== Metabolite composition of whole hearts from wild-type male FVB mice [1-269 of 539] ==

Whole hearts from 15-week-old male wild-type FVB mice were rinsed in cold PBS, flash-frozen and profiled by untargeted UPLC-MS/MS, combining reverse-phase positive and negative and HILIC negative modes. These animals are the control group of a study on mice with reduced ErbB2 signalling and loss of the nuclear receptor ERRα, which controls mitochondrial and fatty-acid oxidation genes in the heart.

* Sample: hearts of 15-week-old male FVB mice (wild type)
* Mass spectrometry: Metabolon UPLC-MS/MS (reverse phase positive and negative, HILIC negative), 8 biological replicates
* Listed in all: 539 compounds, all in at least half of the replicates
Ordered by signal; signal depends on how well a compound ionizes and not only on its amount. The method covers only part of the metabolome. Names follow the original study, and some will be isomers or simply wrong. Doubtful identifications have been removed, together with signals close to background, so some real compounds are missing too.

rank	compound	detected_in
1	Oleic acid or Vaccenic acid	8/8
2	Palmitic acid	8/8
3	Creatine	8/8
4	Linoleic acid	8/8
5	Glutamic acid	8/8
6	Stearic acid	8/8
7	Glutamine	8/8
8	CAR 2:0	8/8
9	Carnitine	8/8
10	Taurine	8/8
11	Palmitoleic acid	8/8
12	Docosahexaenoic acid	8/8
13	Succinylcarnitine	8/8
14	Arachidonic acid	8/8
15	Nicotinamide	8/8
16	Malic acid	8/8
17	FA 20:1	8/8
18	PC 16:0_18:1	8/8
19	Arginine	8/8
20	Choline	8/8
21	FA 22:5	8/8
22	Histidine	8/8
23	Lysine	8/8
24	Proline	8/8
25	Myristic acid	8/8
26	PC 18:0_20:4	8/8
27	Phenylalanine	8/8
28	Alanine	8/8
29	Leucine	8/8
30	PC 16:0_18:2	8/8
31	Inosine	8/8
32	PC 16:0_20:4	8/8
33	Aspartic acid	8/8
34	Lactic acid	8/8
35	PC 18:0_18:1	8/8
36	MG 18:1	8/8
37	PC 16:0_16:0	8/8
38	PC 18:0_18:2 (tentative)	8/8
39	Methionine	8/8
40	Fumaric acid	8/8
41	FA 20:3	8/8
42	Betaine	8/8
43	Threonine	8/8
44	Citrulline	8/8
45	Glycerophosphocholine	8/8
46	PE 18:0_20:4	8/8
47	Valine	8/8
48	SM 38:1;O2 (tentative)	8/8
49	SM 18:1;O2/22:0 (tentative)	8/8
50	Phosphocholine	8/8
51	LPC 16:0	8/8
52	FA 18:3	8/8
53	Phosphate	8/8
54	Creatinine	8/8
55	FA 22:1	8/8
56	FA 20:2	8/8
57	Isoleucine	8/8
58	FA 22:4	8/8
59	EPA	8/8
60	Threonic acid	8/8
61	Tyrosine	8/8
62	IMP	8/8
63	MG 18:2	8/8
64	LPC 18:0	8/8
65	SM 34:1;O2	8/8
66	3-Hydroxybutyrylcarnitine	8/8
67	Heptadecanoic acid	8/8
68	Serine	8/8
69	Adenine	8/8
70	SM 18:1;O2/24:1 or SM 18:2;O2/24:0 (tentative)	8/8
71	Deoxycarnitine	8/8
72	SM 18:1;O2/18:0	8/8
73	PC 18:1_18:2 (tentative)	8/8
74	CAR 3:0	8/8
75	Adenosine	8/8
76	FA 17:1	8/8
77	Asparagine	8/8
78	13-HODE or 9-HODE	8/8
79	DG 18:1_18:2	8/8
80	Pentadecanoic acid	8/8
81	Pantothenic acid	8/8
82	Citric acid	8/8
83	Hypoxanthine	8/8
84	Glyceric acid	8/8
85	Glycerol 3-phosphate	8/8
86	MG 16:0	8/8
87	12-HETE	8/8
88	Xanthine	8/8
89	Arachidic acid	8/8
90	Cytidine	8/8
91	trans-4-Hydroxyproline	8/8
92	PE 18:0_18:2 (tentative)	8/8
93	myo-Inositol	8/8
94	Uridine	8/8
95	Glucose	8/8
96	Carnosine	8/8
97	Tryptophan	8/8
98	FA 19:1	8/8
99	3-Hydroxyisovalerylcarnitine	8/8
100	LPE 18:0	8/8
101	Ribose 1-phosphate	8/8
102	PC P-16:0/18:1 (tentative)	8/8
103	Uracil	8/8
104	Cholesterol	8/8
105	PC 18:1_18:1 (tentative)	8/8
106	Nonadecanoic acid	8/8
107	Succinic acid	8/8
108	3-Phosphoglyceric acid	8/8
109	Mead acid	8/8
110	FA 14:1	8/8
111	SM 18:1;O2/22:1 or SM 18:2;O2/22:0 or SM 16:1;O2/24:1 (tentative)	8/8
112	PC 16:0_18:0	8/8
113	PC 18:2_20:4 (tentative)	8/8
114	AMP	8/8
115	DG 16:0_18:2 (tentative)	8/8
116	Cer 18:1;O2/16:0	8/8
117	SM 18:1;O2/23:0 (tentative)	8/8
118	PC 18:2_18:2	8/8
119	Pyroglutamic acid	8/8
120	PC 16:0_16:1 (tentative)	8/8
121	Methionine sulfoxide	8/8
122	LPC 18:1	8/8
123	PI 18:0_20:4	8/8
124	SM 38:2;O2 (tentative)	8/8
125	Glycine	8/8
126	GABA	8/8
127	SM 39:1;O2 (tentative)	8/8
128	Glutathione disulfide	8/8
129	Urea	8/8
130	Erythronic acid (tentative)	8/8
131	MG 16:1 (tentative)	8/8
132	CAR 3:0;DC	8/8
133	PE P-16:0/20:4 (tentative)	8/8
134	Methylmalonylcarnitine	8/8
135	PE 18:0_18:1	8/8
136	N6,N6,N6-Trimethyllysine	8/8
137	SM 42:3;O2 (tentative)	8/8
138	Malonic acid	8/8
139	PS 18:0_20:4	8/8
140	Methylmalonic acid	8/8
141	LPC 18:2	8/8
142	Glycerophosphoglycerol	8/8
143	PE P-18:0/20:4 (tentative)	8/8
144	14-HDoHE or 17-HDoHE	8/8
145	LPG 16:0 (tentative)	8/8
146	3-Hydroxybutyric acid	8/8
147	1-Methylhistidine	8/8
148	12-HEPE	8/8
149	Glutamic acid 5-methyl ester	8/8
150	Pyruvic acid	8/8
151	Glycerol	8/8
152	Allantoin	8/8
153	PC P-16:0/20:4 (tentative)	8/8
154	LPE 16:0	8/8
155	Oxalic acid	8/8
156	PE 16:0_18:2	8/8
157	Guanosine	8/8
158	PE 16:0_18:1	8/8
159	2-Oxoglutaric acid	8/8
160	PC 16:1_18:2 (tentative)	8/8
161	3-Hydroxyhexadecanoic acid	8/8
162	ADMA or SDMA	8/8
163	LPI 20:4 (tentative)	8/8
164	N-Acetyltaurine	8/8
165	Anserine	8/8
166	5'-Methylthioadenosine	8/8
167	PG 16:0_18:1	8/8
168	LPI 18:0	8/8
169	PE 16:0_20:4 (tentative)	8/8
170	2-Phosphoglyceric acid	8/8
171	15-HETE	8/8
172	PE 18:1_18:2 (tentative)	8/8
173	3-Hydroxymyristic acid	8/8
174	Ergothioneine	8/8
175	2-Hydroxypalmitic acid	8/8
176	SM 41:2;O2 (tentative)	8/8
177	LPE 18:1	8/8
178	Stearidonic acid	8/8
179	PS 18:0_18:2	8/8
180	1-Methylhistamine	8/8
181	Ornithine	8/8
182	Trigonelline	8/8
183	Pipecolic acid	8/8
184	Glucosamine 6-phosphate	8/8
185	5-Aminopentanoic acid	8/8
186	PC P-16:0/16:0 (tentative)	8/8
187	Hypotaurine	8/8
188	SM 18:0;O2/16:0 (tentative)	8/8
189	PE P-18:0/18:2 (tentative)	8/8
190	N-Acetylaspartic acid	8/8
191	FA 22:2	8/8
192	PE P-16:0/18:1 (tentative)	8/8
193	N6-Carboxymethyllysine	8/8
194	Gulonic acid (tentative)	8/8
195	Glycerophosphoethanolamine	8/8
196	GMP	8/8
197	LPE 20:4 (tentative)	8/8
198	MG 22:6	8/8
199	LPC 16:0 (tentative)	8/8
200	DG 16:1_18:1 (tentative)	8/8
201	ADP	8/8
202	Aconitic acid	8/8
203	PC P-16:0/18:2 (tentative)	8/8
204	Methyl phosphate	8/8
205	FAD	8/8
206	LPS 18:0 (tentative)	8/8
207	3-Methylhistidine	7/8
208	2-Hydroxyglutaric acid	8/8
209	Thiamine	8/8
210	5-HETE	8/8
211	Palmitoylethanolamide	8/8
212	SM 18:1;O2/18:1 or SM 18:2;O2/18:0	8/8
213	Dimethylglycine	8/8
214	LPE P-16:0 (tentative)	8/8
215	4-Guanidinobutanoic acid	8/8
216	Isobutyrylcarnitine	8/8
217	Dehydroascorbic acid	8/8
218	Glucose 6-phosphate	8/8
219	Fructose 6-phosphate	8/8
220	Stachydrine	8/8
221	N5-Acetylornithine	8/8
222	3-Hydroxydodecanoic acid	8/8
223	UMP	8/8
224	Capric acid	8/8
225	Ribose 5-phosphate	8/8
226	SM 18:2;O2/16:0 or SM 18:1;O2/16:1 (tentative)	8/8
227	PE P-16:0/18:2 (tentative)	8/8
228	LPC P-16:0 (tentative)	8/8
229	Ethylmalonic acid	8/8
230	LPE 18:0 (tentative)	8/8
231	SM 35:1;O2	8/8
232	Linoleoyl ethanolamide	8/8
233	Cysteine-glutathione disulfide	8/8
234	MG 20:4	8/8
235	2-Hydroxybutyric acid or 2-Hydroxyisobutyric acid	8/8
236	Glycerophosphoinositol (tentative)	8/8
237	Mannitol or Sorbitol	8/8
238	PG 16:0_18:2	8/8
239	Trimethylamine N-oxide	8/8
240	Galactonic acid	8/8
241	Phenylacetylglycine	8/8
242	3-Hydroxystearic acid	8/8
243	PI 18:0_18:2	8/8
244	Arabonic acid or Xylonic acid	8/8
245	CAR 18:1	8/8
246	LPG 18:0	8/8
247	4-Hydroxyphenyllactic acid	8/8
248	Acetylglycine	8/8
249	LPC 16:1 (tentative)	8/8
250	2-Hydroxystearic acid	8/8
251	3-Hydroxyisobutyric acid	8/8
252	FA 22:3	8/8
253	3-Hydroxy-3-methylglutaric acid	8/8
254	Maleic acid	8/8
255	Ribose	8/8
256	Hexose diphosphate	8/8
257	LPE 18:2 (tentative)	8/8
258	Ribonic acid	8/8
259	FA 23:1	8/8
260	Sphingosine	8/8
261	Oleoyl ethanolamide	8/8
262	MG 14:0	8/8
263	LPE P-18:0 (tentative)	8/8
264	Methylsuccinic acid	8/8
265	LPG 18:2 (tentative)	8/8
266	CAR 16:0	8/8
267	CAR 18:0	8/8
268	S-Adenosylmethionine	8/8
269	LPC 20:4 (tentative)	8/8

Free long-chain fatty acids, creatine, glutamate, glutamine, acetylcarnitine, free carnitine and taurine lead the list. This fits heart muscle, which relies on fatty-acid oxidation and stores phosphocreatine for energy. Whole hearts include the blood in their chambers and vessels, so some circulating metabolites and diet-derived compounds are also detected.